## CL 72:8

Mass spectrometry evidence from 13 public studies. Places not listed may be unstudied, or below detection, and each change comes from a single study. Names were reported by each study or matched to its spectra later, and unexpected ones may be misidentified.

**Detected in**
skeletal muscle (Homo sapiens)  1 study
heart left ventricle (Homo sapiens)  1 study
skin fibroblasts (Homo sapiens)  1 study
esophageal squamous cell carcinoma cells (Homo sapiens)  1 study
gastrocnemius muscle (Mus musculus)  1 study
C2C12 cells (Mus musculus)  1 study
heart (Mus musculus)  1 study
inner ear (Mus musculus)  1 study
brown adipose tissue (Mus musculus)  1 study
bone marrow-derived megakaryocytes (Mus musculus)  1 study
megakaryocytes (Mus musculus)  1 study
RAW264.7 cells (Mus musculus)  1 study
cerebral cortex (Mus musculus)  1 study
skeletal muscle satellite cells (Ovis aries)  1 study

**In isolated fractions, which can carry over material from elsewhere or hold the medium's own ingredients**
brain, crude synaptosomal fraction (Rattus norvegicus)  1 study
brain, synaptosomes (Rattus norvegicus)  1 study
brain, synaptic junctions (Rattus norvegicus)  1 study

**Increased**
megakaryocytes from bone marrow of C57BL/6J mice; FSG67 vs DMSO vehicle, both 7 days with thrombopoietin: 6.2x (n=3)
megakaryocytes from bone marrow of C57BL/6J mice; Triacsin C vs DMSO vehicle, both 7 days with thrombopoietin: 8.8x (n=3)

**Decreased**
megakaryocytes differentiated in culture with thrombopoietin from bone marrow cells of C57BL/6J mice; day 3 vs day 1 of megakaryocyte differentiation: 1.6x (n=3)
megakaryocytes differentiated in culture with thrombopoietin from bone marrow cells of C57BL/6J mice; day 7 vs day 1 of megakaryocyte differentiation: 2.5x (n=3)
heart of mice; Taz knockout vs wild type, both on control chow: 21x (n=6)
megakaryocytes from bone marrow of C57BL/6J mice; day 7 thrombopoietin culture vs freshly isolated day 0: 9.4x (n=3)
human skin fibroblasts; Barth syndrome (tafazzin-deficient) vs control fibroblasts: 2.7x (n=3)